== 2-Aminobutyric acid ==

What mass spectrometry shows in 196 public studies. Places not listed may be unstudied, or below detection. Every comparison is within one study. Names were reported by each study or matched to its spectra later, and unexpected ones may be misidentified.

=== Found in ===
• blood plasma (Homo sapiens)	26 studies
• feces (Mus musculus)	18 studies
• blood serum (Homo sapiens)	17 studies
• feces (Homo sapiens)	16 studies
• liver (Mus musculus)	15 studies
• blood serum (Mus musculus)	13 studies
• blood plasma (Mus musculus)	9 studies
• blood (Homo sapiens)	4 studies
• colon contents (Mus musculus)	4 studies
• urine (Homo sapiens)	3 studies
• cecal contents (Mus musculus)	3 studies
• blood serum (Rattus norvegicus)	3 studies
• blood serum (Sus scrofa)	3 studies
• larva (Danio rerio)	2 studies
• cecal contents (Gallus gallus)	2 studies
• blood serum (Gallus gallus)	2 studies
• breast milk (Homo sapiens)	2 studies
• intestinal contents (Larimichthys crocea)	2 studies
• cecal content (Rattus norvegicus)	2 studies
• cultured cells (Acinetobacter baumannii)	1 study
• salivary gland (Aedes aegypti)	1 study
• whole body (Anopheles coluzzii with Plasmodium falciparum)	1 study
• rumen fluid (Bos grunniens)	1 study
• liver (Bos grunniens)	1 study
• jejunum (Bos grunniens)	1 study
• jejunum (Bos grunniens with Escherichia coli)	1 study
• jejunum (Bos grunniens with Escherichia coli with Pediococcus pentosaceus)	1 study
• blood serum (Bos taurus)	1 study
• jejunal contents (Bos taurus)	1 study
• mammary epithelial cells (Bos taurus)	1 study
• shoot (Brassica napus)	1 study
• whole organism (Caenorhabditis elegans)	1 study
• leaf (Camellia sinensis)	1 study
• cultured cells (Candida albicans)	1 study
• cultured cells (Candida glabrata)	1 study
• blood serum (Canis lupus familiaris)	1 study
• rumen fluid (Capra hircus)	1 study
• Vero cells (Chlorocebus aethiops)	1 study
• intestinal contents (Cyprinus carpio)	1 study
• head (Drosophila melanogaster)	1 study
• muscle (Drosophila melanogaster)	1 study
• liver (Eleutheronema tetradactylum)	1 study
• bract (Ephedra monosperma)	1 study
• stem (Ephedra monosperma)	1 study
• seminal plasma (Gallus gallus)	1 study
• tempeh (Glycine max with Rhizopus sp.)	1 study
• T47D cells (Homo sapiens)	1 study
• HAP1 cells (Homo sapiens)	1 study
• MDA-MB-231 cells (Homo sapiens)	1 study
• colostrum (Homo sapiens)	1 study
• dried blood spot (Homo sapiens)	1 study
• diabetic foot ulcer (Homo sapiens with Staphylococcus aureus)	1 study
• tear fluid (Homo sapiens)	1 study
• biliary organoids (Homo sapiens)	1 study
• HEK293T cells (Homo sapiens)	1 study
• oropharynx (Homo sapiens)	1 study
• semen (Homo sapiens)	1 study
• red blood cells (Homo sapiens)	1 study
• nasal mucus (Homo sapiens)	1 study
• colorectum (Homo sapiens)	1 study
• THP-1 cells (Homo sapiens)	1 study
• pancreas (Homo sapiens)	1 study
• cultured cells (Komagataella phaffii)	1 study
• heart (Mus musculus)	1 study
• bone marrow-derived dendritic cells (Mus musculus)	1 study
• heart left ventricle (Mus musculus)	1 study
• group 2 innate lymphoid cells (Mus musculus)	1 study
• feces (Mus musculus with Rhizopus microsporus)	1 study
• tumor-associated macrophages (Mus musculus)	1 study
• colon (Mus musculus)	1 study
• gastrocnemius muscle (Mus musculus)	1 study
• stomach (Mus musculus)	1 study
• fetal serum (Mus musculus)	1 study
• uterus (Mus musculus)	1 study
• rumen fluid (Ovis aries)	1 study
• longissimus dorsi muscle (Ovis aries)	1 study
• blood plasma (Ovis aries)	1 study
• liver (Rattus norvegicus)	1 study
• colon (Rattus norvegicus)	1 study
• esophagus (Rattus norvegicus)	1 study
• urine (Rattus norvegicus)	1 study
• feces (Rattus norvegicus)	1 study
• cultured cells (Staphylococcus aureus)	1 study
• jejunum (Sus scrofa)	1 study

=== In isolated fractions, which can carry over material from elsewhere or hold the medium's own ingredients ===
• cell suspension culture, soluble fraction (Arabidopsis thaliana)	1 study
• cultured cells, culture medium (Lacticaseibacillus rhamnosus)	1 study
• cultured cells, culture medium (Limosilactobacillus fermentum)	1 study
• cultured cells, culture medium (Rhizopus microsporus)	1 study
• cultured cells, culture medium (Saccharomyces cerevisiae)	1 study
• cultured cells, culture medium (Saccharomyces cerevisiae with Weissella confusa)	1 study
• cultured cells, culture medium (Streptomyces sp. HU2014)	1 study
• cultured cells, culture medium (Weissella confusa)	1 study
• biological soil crust, soil water (microbial community)	1 study

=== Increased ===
• intratracheal LPS (8 h) vs saline [serum of male C57BL/6 mice]: 1.9x (n=5)
• 10 µM niclosamide vs DMSO vehicle, both SARS-CoV-2-infected (24 h) [human Calu-3 lung adenocarcinoma cells]: 1.7x (n=4)
• 100 µM spermine vs medium alone, both SARS-CoV-2-infected (24 h) [human Calu-3 lung adenocarcinoma cells]: 10x (n=4)
• human serum vs RPMI medium [Staphylococcus aureus strain BPH2760 cells]: 2.2x (n=6)
• human serum vs RPMI medium [Staphylococcus aureus strain BPH2947 cells]: 2.8x (n=6)
• ANIT-induced cholestasis vs vehicle control [feces of male Sprague-Dawley rats]: 2.6x (n=6)
• 3% DSS colitis (7 days) vs untreated control [feces of male BALB/c mice]: 3.1x (n=8)
• infants vs their mothers [human feces]: 2.5x (n=65)
• inflammatory bowel disease vs healthy controls [human feces]: 4.2x (n=43)
• fourth vs first developmental stage, stems [stems of field-grown Ephedra monosperma plants]: 1.6x (n=3)
• sonication 30 min at 20 °C vs no sonication [tempe made from Glycine max soybeans fermented with a Rhizopus starter]: 1.9x (n=3)
• sonication 45 min at 20 °C vs no sonication [tempe made from Glycine max soybeans fermented with a Rhizopus starter]: 1.6x (n=3)

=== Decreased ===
• transplant recipients at acute GvHD onset vs healthy sibling donors [EDTA blood plasma of adults]: 1.6x (n=12)
• paeonol 50 mg/kg vs vehicle, both with 3% DSS colitis [feces of male BALB/c mice]: 4.1x (n=7)
• paeonol 100 mg/kg vs vehicle, both with 3% DSS colitis [feces of male BALB/c mice]: 2.6x (n=8)
• sulfasalazine 500 mg/kg vs vehicle, both with 3% DSS colitis [feces of male BALB/c mice]: 2.2x (n=8)
• Malus hupehensis leaf extract (1.68 g/kg, 10 days) vs saline, both with carbon tetrachloride-induced liver injury [liver of male C57BL/6J mice]: 1.7x (n=7)
• cigarette smoke exposure vs none, 2 weeks [urine of Sprague-Dawley rats]: 1.9x (n=10)
• cigarette smoke exposure vs none, 9 weeks [urine of Sprague-Dawley rats]: 1.6x (n=10)

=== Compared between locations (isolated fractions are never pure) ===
• red blood cells vs plasma, after 10 h fasting [Homo sapiens]: 38x higher (n=4)
• stem vs bract, first developmental stage [Ephedra monosperma]: 2.3x lower (n=3)